Title: Endoplasmic reticulum lipids in human U251 glioma cells expressing IDH1 R132H versus wild-type IDH1

U251 glioma cells, which carry wild-type IDH1, were engineered by lentiviral transduction to express the R132H mutant, which produces the oncometabolite D-2-hydroxyglutarate; IDH1 wild-type U251 cells served as controls. Mutant IDH1 has been linked to altered fatty acid desaturation through stearoyl-CoA desaturase. Endoplasmic reticulum-enriched fractions were isolated with a commercial kit and their nonpolar lipids were profiled by reversed-phase LC-MS in negative ion mode.

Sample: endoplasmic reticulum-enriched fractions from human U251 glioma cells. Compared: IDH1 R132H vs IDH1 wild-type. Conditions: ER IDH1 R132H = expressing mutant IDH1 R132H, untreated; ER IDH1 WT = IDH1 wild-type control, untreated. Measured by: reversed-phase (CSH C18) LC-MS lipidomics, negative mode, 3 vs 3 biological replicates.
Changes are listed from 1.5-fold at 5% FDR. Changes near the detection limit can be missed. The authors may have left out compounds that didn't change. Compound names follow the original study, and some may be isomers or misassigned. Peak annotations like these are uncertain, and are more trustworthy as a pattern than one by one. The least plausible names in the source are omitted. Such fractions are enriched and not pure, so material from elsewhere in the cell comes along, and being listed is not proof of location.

Of 11 compounds compared, 7 were higher and none lower in “ER IDH1 R132H” than in “ER IDH1 WT”.

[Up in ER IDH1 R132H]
Name	Fold change	Same direction in
LPE P-16:0	6.1-fold	3/3
PE 18:1_20:4	2.4-fold	3/3
PE 16:1_18:1	2-fold	3/3
LPE 18:1	2-fold	3/3
LPE P-18:0	1.8-fold	3/3
FA 22:5	1.8-fold	3/3
LPE 18:0	1.7-fold	3/3

The lipids that rise in the mutant ER are almost all ethanolamine glycerophospholipids: lysophosphatidylethanolamines, including plasmalogen forms with 16:0 and 18:0 alkenyl chains, and diacyl PE species containing monounsaturated chains. A polyunsaturated fatty acid, 22:5, is also higher. The fractions are enriched for ER rather than pure.